**TG 66:15**

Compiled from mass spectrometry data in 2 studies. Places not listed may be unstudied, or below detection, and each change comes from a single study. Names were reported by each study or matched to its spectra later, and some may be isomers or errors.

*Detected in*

- ovary (Mytilus edulis): 1 study
- testis (Mytilus edulis): 1 study
- ocean water column (microbial community): 1 study